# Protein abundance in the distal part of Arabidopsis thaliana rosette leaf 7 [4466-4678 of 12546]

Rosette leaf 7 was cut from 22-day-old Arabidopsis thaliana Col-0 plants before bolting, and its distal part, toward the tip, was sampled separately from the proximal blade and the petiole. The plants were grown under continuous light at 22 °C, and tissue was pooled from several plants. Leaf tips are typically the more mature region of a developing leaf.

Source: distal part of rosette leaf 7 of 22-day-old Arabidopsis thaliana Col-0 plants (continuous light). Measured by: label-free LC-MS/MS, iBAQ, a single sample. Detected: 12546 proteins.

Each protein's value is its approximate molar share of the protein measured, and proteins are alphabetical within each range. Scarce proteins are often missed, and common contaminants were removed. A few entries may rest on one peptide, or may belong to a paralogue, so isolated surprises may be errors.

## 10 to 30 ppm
Choline/ethanolaminephosphotransferase 1 (AAPT1); Protein ABC transporter 1, mitochondrial (ABC1); Putative peroxisomal acyl-coenzyme A oxidase 1.2 (ACX1.2); Histidine-containing phosphotransfer protein 2 (AHP2); ALA-interacting subunit 3 (ALIS3); Ammonium transporter 1 member 1 (AMT1-1); Allene oxide cyclase 3, chloroplastic (AOC3); Adenine phosphoribosyltransferase 2 (APT2); Asparagine synthetase [glutamine-hydrolyzing] 3 (ASN3); DNA-directed RNA polymerase subunit (At1g01210); Uncharacterized protein (At1g03210); Uncharacterized protein At1g07990 (At1g07990); GDSL esterase/lipase At1g09390 (At1g09390); Glucan endo-1,3-beta-glucosidase 1 (At1g11820); Transmembrane emp24 domain-containing protein p24delta7 (At1g14010); Coatomer subunit zeta (At1g15370); T20H2.25 protein (At1g19960); Uncharacterized protein At1g20760 (At1g20760); Calponin-like domain protein (At1g20970).
AT1G25260; Zinc-binding dehydrogenase family protein (At1g26320); GDSL esterase/lipase At1g28660 (At1g28660); Carbohydrate-binding X8 domain superfamily protein (At1g29380); Uncharacterized protein At1g36050 (At1g36050); TLR4 regulator/MIR-interacting MSAP protein (At1g42480); Small ribosomal subunit protein mS78 (rPPR3a) (At1g55890); AT1G64370; Cytochrome P450 (At1g64950); Hypoxanthine phosphoribosyltransferase (At1g71750); F-actin-capping protein subunit beta (At1g71790); Uncharacterized aarF domain-containing protein kinase At1g71810, chloroplastic (At1g71810); Translation initiation factor eIF2B subunit alpha (At1g72340); Steroid 5-alpha reductase C-terminal domain-containing protein (At1g73650); At1g77550 (At1g77550); Pentatricopeptide repeat-containing protein At1g79080, chloroplastic (At1g79080); Uncharacterized protein At2g16630 (At2g16630); Protein phosphatase 2C and cyclic nucleotide-binding/kinase domain-containing protein (At2g20050/At2g20040); carnosine N-methyltransferase (At2g32160).
3-beta hydroxysteroid dehydrogenase/isomerase domain-containing protein (At2g33630); Histone H2B.4 (At2g37470); Sugar transporter ERD6-like 7 (At2g48020); F-actin-capping protein subunit alpha (At3g05520); Zinc finger CCCH domain-containing protein 34 (At3g06410); Pectin lyase-like superfamily protein (At3g06770); AT3G07750; 8-amino-7-oxononanoate synthase (At3g09050); Nuclear transport factor 2 (NTF2) family protein (At3g09250); Coatomer subunit zeta-2 (At3g09800); C18orf8 (At3g12010); AT3g17900/MEB5_12 (At3g17900); AT3g23510/MEE5_5 (At3g23530); Ribosome production factor 2 homolog (At3g23620); Pollen Ole e 1 allergen and extensin family protein (At3g26960); AT3g27050/MOJ10_14 (At3g27050); Alpha/beta-Hydrolases superfamily protein (At3g44510); Probable Ufm1-specific protease (At3g48380); Deoxyhypusine hydroxylase (At3g58180).
Adenine nucleotide alpha hydrolases-like superfamily protein (At3g62550); Probable methyltransferase PMT15 (At4g00750); Uncharacterized protein At4g01290 (At4g01290); Mannose-P-dolichol utilization defect 1 protein homolog 2 (At4g07390); Uncharacterized protein At4g13550 (At4g13550); AT4G14000; AT4G14420; AT4G16200; AT4G17140; Probable 3-hydroxyisobutyrate dehydrogenase, mitochondrial (At4g20930); (thale cress) hypothetical protein (At4g25770); Uncharacterized protein At4g28025 (At4g28025); DNA topoisomerase (At4g31210); Coatomer subunit beta-2 (At4g31490); Copper ion binding protein (At4g32610); At4g33625 (At4g33625); Uncharacterized protein At4g37920 (At4g37920); J domain-containing protein (At5g01390); Membrane magnesium transporter (At5g03345).
PH domain-containing protein (At5g05710); Zinc finger CCCH domain-containing protein 52 (At5g06770); AT5G08450; Uncharacterized protein At5g10090 (At5g10090); EMB3135 (At5g11890); GEM-like protein 5 (At5g13200); Uncharacterized protein At5g14240 (At5g14240); Adenine nucleotide alpha hydrolases-like superfamily protein (At5g14680); COX assembly mitochondrial protein (At5g16060); ADP-glucose phosphorylase (At5g18200); Bulb-type lectin domain-containing protein (At5g18470); Zinc finger CCCH domain-containing protein 58 (At5g18550); NADH dehydrogenase [ubiquinone] 1 alpha subcomplex subunit 8-B (At5g18800); ATP-dependent (S)-NAD(P)H-hydrate dehydratase (At5g19150); Ubiquitin-like superfamily protein (At5g25270); Heparanase-like protein 3 (At5g34940); AT5G35430; AT5G42090; ER membrane protein complex subunit 6 (At5g49540).
Transport inhibitor response 1-like protein (At5g49980); Glucan endo-1,3-beta-glucosidase 13 (At5g56590); Nuclear protein-like (At5g64270); Uncharacterized protein At5g64816 (At5g64816); Uncharacterized protein At5g65950 (At5g65950); BLOC-1-related complex subunit 5 (At5g66290); Serine/threonine protein phosphatase 2A 55 kDa regulatory subunit B' delta isoform (B'DELTA); Serine/threonine protein phosphatase 2A 59 kDa regulatory subunit B' gamma isoform (B'GAMMA); BRASSINOSTEROID INSENSITIVE 1-associated receptor kinase 1 (BAK1); BEACH domain-containing protein C2 (BCHC2); Beta-adaptin-like protein C (BETAC-AD); Probable glucan endo-1,3-beta-glucosidase BG3 (BG3); CBL-interacting serine/threonine-protein kinase 9 (CIPK9); Chorismate mutase 1, chloroplastic (CM1); Conserved oligomeric Golgi complex subunit 2 (COG2); Conserved oligomeric Golgi complex subunit 3 (COG3); Cytochrome c oxidase subunit 1 (COX1); Cysteine-rich receptor-like protein kinase 40 (CRK40); COP9 signalosome complex subunit 4 (CSN4).
Cullin-3A (CUL3A); Cullin-4 (CUL4); Cytochrome P450 71B26 (CYP71B26); Cytochrome P450 81D1 (CYP81D1); Cytochrome P450 86A8 (CYP86A8); CYP94D2; Diacylglycerol kinase 5 (DGK5); Dormancy-associated protein homolog 1 (DRMH1); Dual specificity protein phosphatase 1B (DSPTP1B); YTH domain-containing protein ECT4 (ECT4); Probable ethanolamine kinase (EMB1187); GTP-binding protein At2g22870 (EMB2001); Protein EXORDIUM (EXO); Dehydrogenase/reductase SDR family member FEY (FEY); Fasciclin-like arabinogalactan protein 4 (FLA4); Probable inactive ATP-dependent zinc metalloprotease FTSHI 3, chloroplastic (FTSHI3); Gibberellin-regulated protein 4 (GASA4); Golgin candidate 5 (GC5); Alpha-1,3-mannosyl-glycoprotein 2-beta-N-acetylglucosaminyltransferase (GNTI).
Receptor-like protein kinase HERK 1 (HERK1); Heavy metal-associated isoprenylated plant protein 26 (HIPP26); Phytochromobilin:ferredoxin oxidoreductase, chloroplastic (HY2); IAA-alanine resistance protein 1 (IAR1); SNF1-related protein kinase catalytic subunit alpha KIN11 (KIN11); Stress-induced protein KIN2 (KIN2); Protein KINASE OF THE OUTER CHLOROPLAST MEMBRANE 1 (KOC1); 3-methyl-2-oxobutanoate hydroxymethyltransferase 1, mitochondrial (KPHMT1); Protein KTI12 homolog (KTI12); La-related protein 1A (LARP1A); Leucine-rich repeat protein 1 (LRR1); Transcriptional corepressor LEUNIG_HOMOLOG (LUH); Protein LURP1 (LURP1); Membrane protein of ER body-like protein (MEBL); Mechanosensitive ion channel protein 1, mitochondrial (MSL1); Peptide methionine sulfoxide reductase A5 (MSRA5); Nicotinamide adenine dinucleotide transporter 2, mitochondrial (NDT2); Nitrate reductase [NADH] 1 (NIA1); Aquaporin NIP1-1 (NIP1-1).
RNA-binding NOB1-like protein (NOB1); Probable nucleolar protein 5-1 (NOP5-1); Nudix hydrolase 6 (NUDT6); Hyperosmolality-gated Ca2+ permeable channel 1.1 (OSCA1); Polyadenylate-binding protein 2 (PABN2); N-(5'-phosphoribosyl)anthranilate isomerase 2, chloroplastic (PAI2); Phenylalanine ammonia-lyase 2 (PAL2); Peptidyl-prolyl cis-trans isomerase PASTICCINO1 (PAS1); Phenylcoumaran benzylic ether reductase 1 (PCBER1); Pentatricopeptide repeat-containing protein At4g18520, chloroplastic (PCMP-A2); RNA-binding KH domain-containing protein PEPPER (PEP); ATP-dependent 6-phosphofructokinase 6 (PFK6); SMR domain-containing protein At5g58720 (PIPC); Probable pinoresinol-lariciresinol reductase 3 (PLR3); Peptide-N(4)-(N-acetyl-beta-glucosaminyl)asparagine amidase (PNG1); Probable transcription factor PosF21 (POSF21); Pentatricopeptide repeat-containing protein At5g04810, chloroplastic (PPR4); Profilin-3 (PRF3); Protein PTST homolog 3, chloroplastic (PTST).
Formyltetrahydrofolate deformylase 1, mitochondrial (PURU1); Peroxisomal nicotinamide adenine dinucleotide carrier (PXN); Ubiquitin receptor RAD23b (RAD23B); DEAD-box ATP-dependent RNA helicase 35 (RH35); DEAD-box ATP-dependent RNA helicase 52 (RH52); Receptor like protein 23 (RLP23); Ribonuclease III domain-containing protein RNC1, chloroplastic (RNC1); Serine/arginine-rich splicing factor RS31 (RS31); Protein transport protein SEC23 A (SEC23A); Chromatin remodeling protein SHL (SHL); 24-methylenesterol C-methyltransferase 3 (SMT3); Spermine synthase (SPMS); Probable sucrose-phosphate synthase 2 (SPS2); Protein STABILIZED1 (STA1); Sucrose transport protein SUC1 (SUC1); Asparagine--tRNA ligase, cytoplasmic 3 (SYNC3); Syntaxin-51 (SYP51); Protein trichome birefringence-like 45 (TBL45); G patch domain-containing protein TGH (TGH).
Mitochondrial import receptor subunit TOM20-3 (TOM20-3); Tobamovirus multiplication protein 2A (TOM2A); Topless-related protein 2 (TPR2); TRM82; Trafficking protein particle complex II-specific subunit 120 homolog (TRS120); Tubulin beta-8 chain (TUBB8); U2 small nuclear ribonucleoprotein B'' (U2B''); Ubiquitin-conjugating enzyme E2 6 (UBC6); Ubiquitin carboxyl-terminal hydrolase 3 (UBP3); UDP-glycosyltransferase 76E11 (UGT76E11); UDP-glycosyltransferase 84A3 (UGT84A3); UDP-glycosyltransferase 87A2 (UGT87A2); Uridine/cytidine kinase UKL1, chloroplastic (UKL2); Myosin-1 (VIII-1); Vacuolar protein sorting-associated protein 26A (VPS26A); Vacuolar protein sorting-associated protein 32 homolog 2 (VPS32.2); Vacuolar protein sorting-associated protein 45 homolog (VPS45); Vacuolar protein sorting-associated protein 52 A (VPS52); Thioredoxin-like 3-2, chloroplastic (WCRKC2).
Protein XAP5 CIRCADIAN TIMEKEEPER (XCT); Myosin-6 (XI-2); Xyloglucan 6-xylosyltransferase 1 (XXT1); YlmG homolog protein 1-1, chloroplastic (YLMG1-1).